Title: Plasma metabolite changes between acute non-severe COVID-19 and 30 days after discharge (GC-MS)

Blood plasma from the same adults with non-severe COVID-19 was sampled twice: during the acute, SARS-CoV-2-positive phase in hospital, and at a follow-up visit 30 days after discharge, when they had tested negative. Plasma was heat-inactivated and profiled by untargeted GC-MS after silylation. The comparison asks which circulating metabolites shift as patients recover.

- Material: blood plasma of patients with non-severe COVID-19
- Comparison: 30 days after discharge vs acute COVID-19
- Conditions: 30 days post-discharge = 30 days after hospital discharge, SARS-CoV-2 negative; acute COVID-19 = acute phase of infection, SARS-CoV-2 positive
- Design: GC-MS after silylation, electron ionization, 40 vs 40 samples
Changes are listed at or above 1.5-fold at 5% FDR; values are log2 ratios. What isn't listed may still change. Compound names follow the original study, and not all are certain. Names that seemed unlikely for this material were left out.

Of 84 compounds compared, 3 were higher and 2 lower in “30 days post-discharge” than in “acute COVID-19”.

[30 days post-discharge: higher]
- Heptadecanoic acid  +1.0, 39/40 agree
- Citric acid  +0.7, 40/40 agree
- Indolelactic acid  +0.6, 35/40 agree

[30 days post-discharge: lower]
- Ornithine  -1.1, 36/40 agree
- Taurine  -0.6, 34/40 agree

After recovery, heptadecanoic acid, citrate and indolelactic acid are higher, while ornithine and taurine are lower than during the acute phase. Acute samples were taken in hospital, so differences in diet, medication and activity between the two visits are mixed in with recovery from infection.